**Metabolite changes in MCF-7 breast cancer cells expressing methylation-defective versus wild-type PKM2**

Pyruvate kinase M2 (PKM2) catalyses the last step of glycolysis, converting phosphoenolpyruvate to pyruvate. The arginine methyltransferase CARM1 methylates it. PKM2 was knocked out of MCF-7 breast cancer cells by CRISPR/Cas9, and the cells were then given either wild-type PKM2 or a 3RK mutant whose methylated arginines are replaced by lysines. The 3RK cells are compared here with the wild-type-rescued cells.

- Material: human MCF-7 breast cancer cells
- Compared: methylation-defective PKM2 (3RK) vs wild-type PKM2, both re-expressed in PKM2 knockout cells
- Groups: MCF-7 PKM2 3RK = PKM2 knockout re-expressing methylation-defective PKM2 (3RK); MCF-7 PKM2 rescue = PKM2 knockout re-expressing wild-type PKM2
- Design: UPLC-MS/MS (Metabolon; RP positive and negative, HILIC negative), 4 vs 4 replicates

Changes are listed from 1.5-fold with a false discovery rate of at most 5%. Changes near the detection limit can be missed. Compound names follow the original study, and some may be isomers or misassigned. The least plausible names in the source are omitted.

Of 541 compounds tested, 20 were higher and 28 lower in “MCF-7 PKM2 3RK” than in “MCF-7 PKM2 rescue”.

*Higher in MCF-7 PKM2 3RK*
N-Stearoyltaurine: 2.6x, 4/4 agree; UTP: 2.5x, 4/4 agree; N-Palmitoyltaurine: 2.1x, 4/4 agree; CDP: 2.1x, 4/4 agree; Galactonic acid: 2x, 4/4 agree; 2-Phosphoglyceric acid: 1.9x, 4/4 agree; Gluconic acid: 1.8x, 4/4 agree; GDP: 1.8x, 4/4 agree; ADP: 1.7x, 4/4 agree; Phosphocholine: 1.7x, 4/4 agree; 6-Phosphogluconic acid: 1.7x, 4/4 agree; Glyceric acid: 1.6x, 4/4 agree; N-Oleoyl taurine: 1.6x, 4/4 agree; Phosphoenolpyruvic acid: 1.6x, 4/4 agree; myo-Inositol: 1.6x, 4/4 agree; PC P-16:0/20:4 (tentative): 1.5x, 3/3 agree; 3-Phosphoglyceric acid: 1.5x, 4/4 agree; Taurine: 1.5x, 4/4 agree.
Oleoyl-CoA: 1.5x, 4/4 agree; 3-Aminoisobutyric acid: 1.5x, 4/4 agree.

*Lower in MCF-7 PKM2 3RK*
Orotic acid: 2.8x, 4/4 agree; gamma-Glu-Met: 2.4x, 2/2 agree; Val-Leu: 2.3x, 4/4 agree; 3-Methyl-2-oxovaleric acid: 2.1x, 4/4 agree; Thymidine: 2.1x, 4/4 agree; Ketoleucine: 2x, 4/4 agree; Phe-Ala: 2x, 4/4 agree; Lanthionine: 1.9x, 4/4 agree.
3-Methyl-2-oxobutanoic acid: 1.9x, 4/4 agree; 2-Hydroxyisocaproic acid: 1.9x, 4/4 agree; gamma-Glu-Gln: 1.9x, 4/4 agree; Indolelactic acid: 1.8x, 4/4 agree; N-Acetylputrescine: 1.7x, 4/4 agree; LPC 16:1 (tentative): 1.7x, 4/4 agree; Putrescine: 1.7x, 4/4 agree; Gly-Val: 1.7x, 4/4 agree.
2-Hydroxy-3-methylbutyric acid: 1.6x, 4/4 agree; SM 32:2;O2 (tentative): 1.6x, 4/4 agree; Gly-Ile: 1.6x, 2/2 agree; HexCer 18:1;O2/22:1 (tentative): 1.6x, 4/4 agree; gamma-Glu-Gly: 1.6x, 4/4 agree; Phenyllactic acid: 1.6x, 4/4 agree; 3-Methylhistidine: 1.6x, 4/4 agree; 4-Hydroxyphenyllactic acid: 1.6x, 4/4 agree.
N6-Acetyllysine: 1.6x, 4/4 agree; FA 17:1: 1.6x, 4/4 agree; 2-Hydroxy-3-methylpentanoic acid: 1.5x, 4/4 agree; N-Acetylasparagine: 1.5x, 4/4 agree.

Glycolytic intermediates upstream of pyruvate kinase (2- and 3-phosphoglycerate, phosphoenolpyruvate) are higher in the 3RK cells, as is 6-phosphogluconate from the pentose phosphate pathway. The branched-chain keto acids and their hydroxy acids are lower. The two rescued populations were derived separately, so some differences may reflect the lines rather than the mutation alone.